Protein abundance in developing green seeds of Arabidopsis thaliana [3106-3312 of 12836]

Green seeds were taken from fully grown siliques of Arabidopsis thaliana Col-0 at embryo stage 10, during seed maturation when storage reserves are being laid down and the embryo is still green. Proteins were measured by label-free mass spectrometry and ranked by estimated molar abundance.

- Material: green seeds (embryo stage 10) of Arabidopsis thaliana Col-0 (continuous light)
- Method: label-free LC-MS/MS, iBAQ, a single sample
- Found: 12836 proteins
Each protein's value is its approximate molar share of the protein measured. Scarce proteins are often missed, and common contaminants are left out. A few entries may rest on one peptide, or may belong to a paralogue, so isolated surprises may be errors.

Rank	Gene	Protein name	Amount (ppm)
3106	At1g69340	(thale cress) hypothetical protein	31
3107	At5g38960	Putative germin-like protein subfamily 1 member 12	31
3108	FTSH3	ATP-dependent zinc metalloprotease FTSH 3, mitochondrial	31
3109	CYP71	Peptidyl-prolyl cis-trans isomerase CYP71	31
3110	At3g52610	GATA zinc finger protein	31
3111	At4g30500	Uncharacterized protein AT4g30500	31
3112	G6PD5	Glucose-6-phosphate 1-dehydrogenase 5, cytoplasmic	31
3113	At3g43540	Initiation factor 4F subunit (DUF1350)	31
3114	LON1	Lon protease homolog 1, mitochondrial	31
3115	AT3G08600		31
3116	PP2A1	Serine/threonine-protein phosphatase PP2A-1 catalytic subunit	31
3117	LAC12	Laccase-12	31
3118	At2g38580	Mitochondrial ATP synthase D chain-related protein	31
3119	At3g52640/At3g52650	Nicastrin	31
3120	KIN10	SNF1-related protein kinase catalytic subunit alpha KIN10	31
3121	At3g25545	AT3g25550/MWL2_17	31
3122	ACLA-2	ATP-citrate synthase alpha chain protein 2	31
3123	PHB1	Prohibitin-1, mitochondrial	31
3124	At4g12230	Maspardin	30
3125	AGO9	Protein argonaute 9	30
3126	ACBP1	Acyl-CoA-binding domain-containing protein 1	30
3127	At3g07180	GPI transamidase component PIG-S-like protein	30
3128	At4g13350	Uncharacterized protein AT4g13350	30
3129	EBS	Chromatin remodeling protein EBS	30
3130	At1g23130	At1g23130/T26J12_10	30
3131	At3g51130	PHAF1 protein At3g51130	30
3132	AHL13	AT-hook motif nuclear-localized protein 13	30
3133	RFC1	Replication factor C subunit 1	30
3134	RBP47C	Polyadenylate-binding protein RBP47C	30
3135	At2g45990	Ribosomal RNA small subunit methyltransferase G	30
3136	ABCG11	ABC transporter G family member 11	30
3137	At3g47590	Alpha/beta-Hydrolases superfamily protein	30
3138	PBE2	Proteasome subunit beta type-5-B	30
3139	PGRL1B	PGR5-like protein 1B, chloroplastic	30
3140	At1g72880	AT1G72880 protein	30
3141	RABE1D	Ras-related protein RABE1d	30
3142	HSP90-3	Heat shock protein 90-3	30
3143	PRMT14	Probable histone-arginine methyltransferase 1.4	30
3144	RUS6	Protein root UVB sensitive 6	30
3145	At5g11280	(thale cress) hypothetical protein	30
3146	At5g38195	(thale cress) hypothetical protein	30
3147	FLA16	Fasciclin-like arabinogalactan protein 16	30
3148	NFYB1	Nuclear transcription factor Y subunit B-1	30
3149	At1g75090	(thale cress) hypothetical protein	30
3150	MNS3	Mannosyl-oligosaccharide 1,2-alpha-mannosidase MNS3	30
3151	At1g11820	Glucan endo-1,3-beta-glucosidase 1	30
3152	At5g28040	Probable transcription factor At5g28040	30
3153	At5g20140	(thale cress) hypothetical protein	30
3154	CLPR1	ATP-dependent Clp protease proteolytic subunit-related protein 1, chloroplastic	30
3155	At1g64650	Molybdate-anion transporter	30
3156	DTX41	Protein DETOXIFICATION 41	30
3157	At1g14450	NADH dehydrogenase [ubiquinone] 1 beta subcomplex subunit 3-B	30
3158	At4g12790	GPN-loop GTPase 3	30
3159	NOI4	Protein NOI4	30
3160	TBL41	Protein trichome birefringence-like 41	30
3161	EXPA5	Expansin-A5	30
3162	HDT1	Histone deacetylase HDT1	30
3163	ETFQO	Electron transfer flavoprotein-ubiquinone oxidoreductase, mitochondrial	30
3164	At4g29270	Acid phosphatase	30
3165	FACE1	CAAX prenyl protease 1 homolog	30
3166	GA20OX3	Gibberellin 20 oxidase 3	30
3167	PUX7	Plant UBX domain-containing protein 7	30
3168	ENODL10	Early nodulin-like protein 10	30
3169	PAP13	Probable plastid-lipid-associated protein 13, chloroplastic	30
3170	GPX1	Phospholipid hydroperoxide glutathione peroxidase 1, chloroplastic	30
3171	DIN4	2-oxoisovalerate dehydrogenase subunit beta 2, mitochondrial	30
3172	RRF	Ribosome-recycling factor, chloroplastic	30
3173	At2g27260	(thale cress) hypothetical protein	29
3174	CPSF73-I	Cleavage and polyadenylation specificity factor subunit 3-I	29
3175	FIM2	Fimbrin-2	29
3176	DRP3A	Dynamin-related protein 3A	29
3177	CSN6B	COP9 signalosome complex subunit 6b	29
3178	CML49	Probable calcium-binding protein CML49	29
3179	At2g36145	Expressed protein	29
3180	At3g54440	beta-galactosidase	29
3181	At4g32605	AT4G32605 protein	29
3182	PRFB1	Peptide chain release factor PrfB1, chloroplastic	29
3183	GYRBM	DNA gyrase subunit B, mitochondrial	29
3184	At5g64500	Probable sphingolipid transporter spinster homolog 2	29
3185	ISU1	Iron-sulfur cluster assembly protein 1	29
3186	At3g16850	Pectin lyase-like superfamily protein	29
3187	CASP	Protein CASP	29
3188	TSB1	Tryptophan synthase beta chain 1, chloroplastic	29
3189	At5g25410	AT5g25410/F18G18_150	29
3190	At5g03905	Iron-sulfur assembly protein IscA-like 2, mitochondrial	29
3191	AHA3	ATPase 3, plasma membrane-type	29
3192	At1g07360	Zinc finger CCCH domain-containing protein 4	29
3193	TIM23-2	Mitochondrial import inner membrane translocase subunit TIM23-2	29
3194	RS31	Serine/arginine-rich splicing factor RS31	29
3195	ALG9	Alpha-1,2-mannosyltransferase ALG9	29
3196	At3g12010	C18orf8	29
3197	At3g62790	NADH dehydrogenase [ubiquinone] iron-sulfur protein 5-B	29
3198	ILA	Protein ILITYHIA	29
3199	PVA22	Vesicle-associated protein 2-2	29
3200	At2g17340	Damage-control phosphatase At2g17340	29
3201	At3g51470	Probable protein phosphatase 2C 47	29
3202	AT1G64370		29
3203	At2g31410	Coiled-coil domain-containing protein 86	29
3204	At1g63660	GMP synthase [glutamine-hydrolyzing]	29
3205	At2g38770	Uncharacterized protein At2g38770	29
3206	JMT	Jasmonate O-methyltransferase	29
3207	At1g02080	Uncharacterized protein At1g02080	29
3208	AAE2	Isovalerate--CoA ligase AAE2	29
3209	UGT91A1	UDP-glycosyltransferase 91A1	29
3210	PTI12	PTI1-like tyrosine-protein kinase 2	29
3211	At3g05625	At3g05625	29
3212	SAC6	Phosphoinositide phosphatase SAC6	29
3213	At5g64130	(thale cress) hypothetical protein	29
3214	At5g57120	Srp40 C-terminal domain-containing protein	29
3215	AAE15	Long-chain-fatty-acid--[acyl-carrier-protein] ligase AEE15, chloroplastic	29
3216	MAEA	Protein MAEA homolog	29
3217	BOLA4	Protein BOLA4, chloroplastic/mitochondrial	29
3218	AT5G17440		29
3219	VIPP1	Membrane-associated protein VIPP1, chloroplastic	29
3220	GLTP1	Glycolipid transfer protein 1	29
3221	At4g01130	GDSL esterase/lipase At4g01130	29
3222	gpmA1	2,3-bisphosphoglycerate-dependent phosphoglycerate mutase 1	29
3223	AT1G25211		29
3224	PDX2	Probable pyridoxal 5'-phosphate synthase subunit PDX2	29
3225	ZEP	Zeaxanthin epoxidase, chloroplastic	29
3226	BGAL10	Beta-galactosidase 10	29
3227	VPS53	Vacuolar protein sorting-associated protein 53 A	29
3228	At2g45060	Alanine-tRNA ligase	29
3229	PAP10	Purple acid phosphatase 10	29
3230	At3g25150	AT3g25150/MJL12_9	29
3231	At2g32580	Transmembrane protein, putative (DUF1068)	29
3232	At1g15200	Pinin/SDK/MemA protein domain-containing protein	29
3233	AHL15	AT-hook motif nuclear-localized protein 15	29
3234	ALT3	Acyl-acyl carrier protein thioesterase ATL3, chloroplastic	29
3235	EXPA1	Expansin-A1	29
3236	At4g10140	(thale cress) hypothetical protein	29
3237	At3g62310	Probable pre-mRNA-splicing factor ATP-dependent RNA helicase DEAH2	29
3238	CRT3	Calreticulin-3	29
3239	SIA1	Sialyltransferase-like protein 1	29
3240	At5g67290	Uncharacterized protein At5g67290	28
3241	At3g16220	Uncharacterized protein At3g16220	28
3242	At3g07640	(thale cress) hypothetical protein	28
3243	MSRA3	Peptide methionine sulfoxide reductase A3	28
3244	DOG1	Protein DELAY OF GERMINATION 1	28
3245	At2g40600	Appr-1-p processing enzyme family protein	28
3246	SOT15	Cytosolic sulfotransferase 15	28
3247	At2g14835	Expressed protein	28
3248	AT1G29820		28
3249	PER51	Peroxidase 51	28
3250	TPR2	Topless-related protein 2	28
3251	At1g77480	Aspartic proteinase Asp1	28
3252	GRXS16	Bifunctional monothiol glutaredoxin-S16, chloroplastic	28
3253	ECT2	YTH domain-containing protein ECT2	28
3254	At3g04830	ER membrane protein complex subunit 2	28
3255	At1g35420	Carboxymethylenebutenolidase homolog	28
3256	At5g41870	At5g41870	28
3257	PHYB	Phytochrome B	28
3258	SCD2	Coiled-coil domain-containing protein SCD2	28
3259	NUP58	Nuclear pore complex protein NUP58	28
3260	OVA3	Glutamate--tRNA ligase, chloroplastic/mitochondrial	28
3261	BCDH BETA1	2-oxoisovalerate dehydrogenase subunit beta 1, mitochondrial	28
3262	At5g37520	Neprosin PEP catalytic domain-containing protein	28
3263	At3g23760	(thale cress) hypothetical protein	28
3264	At3g61870	Plant/protein	28
3265	RD19C	Probable cysteine protease RD19C	28
3266	MAP2A	Methionine aminopeptidase 2A	28
3267	AHA2	ATPase 2, plasma membrane-type	28
3268	DDL	FHA domain-containing protein DDL	28
3269	NLP2	Deaminated glutathione amidase, chloroplastic/cytosolic	28
3270	LTPG7	Non-specific lipid transfer protein GPI-anchored 7	28
3271	At2g16710	Iron-sulfur assembly protein IscA-like 1, mitochondrial	28
3272	CCS	Copper chaperone for superoxide dismutase, chloroplastic/cytosolic	28
3273	At5g03660	Uncharacterized protein	28
3274	DGD2	Digalactosyldiacylglycerol synthase 2, chloroplastic	28
3275	At4g11175	Translation initiation factor IF-1, chloroplastic	28
3276	EIF4B1	Eukaryotic translation initiation factor 4B1	28
3277	At2g35450	Uncharacterized protein At2g35450	28
3278	At1g30710	Berberine bridge enzyme-like 9	28
3279	RANGAP2	RAN GTPase-activating protein 2	28
3280	UBC7	Ubiquitin-conjugating enzyme E2 7	28
3281	CID10	Polyadenylate-binding protein-interacting protein 10	28
3282	ACP4	Acyl carrier protein 4, chloroplastic	27
3283	G6PD1	Glucose-6-phosphate 1-dehydrogenase 1, chloroplastic	27
3284	At4g20800	Berberine bridge enzyme-like 17	27
3285	At3g45770	Enoyl-[acyl-carrier-protein] reductase, mitochondrial	27
3286	PRA1H	PRA1 family protein H	27
3287	At4g21620	(thale cress) hypothetical protein	27
3288	TIP41L	TIP41-like protein	27
3289	GPT1	Glucose-6-phosphate/phosphate translocator 1, chloroplastic	27
3290	At1g43690	Uncharacterized protein At1g43690	27
3291	At4g32590	2Fe-2S ferredoxin-type domain-containing protein	27
3292	AT3G50590		27
3293	FPGS1	Folylpolyglutamate synthase	27
3294	TYRAAT2	Arogenate dehydrogenase 2, chloroplastic	27
3295	SH3P2	SH3 domain-containing protein 2	27
3296	At1g21630	Calcium-binding EF hand family protein	27
3297	At3g27930	Beta-galactosidase	27
3298	At4g32100	(thale cress) hypothetical protein	27
3299	FER2	Ferritin-2, chloroplastic	27
3300	CSLA2	Glucomannan 4-beta-mannosyltransferase 2	27
3301	BSL2	Serine/threonine-protein phosphatase BSL2	27
3302	At4g29480	(thale cress) hypothetical protein	27
3303	EHD1	EH domain-containing protein 1	27
3304	FKBP16-4	Peptidyl-prolyl cis-trans isomerase FKBP16-4, chloroplastic	27
3305	GB210	Nuclear pore complex protein GP210	27
3306	VLN3	Villin-3	27
3307	ICR3	Interactor of constitutive active ROPs 3	27
3308	PGRL1A	PGR5-like protein 1A, chloroplastic	27
3309	LCB1	Long chain base biosynthesis protein 1	27
3310	MES3	Methylesterase 3	27
3311	ASP4	Aspartate aminotransferase, cytoplasmic isozyme 2	27
3312	PSAE2	Photosystem I reaction center subunit IV B, chloroplastic	27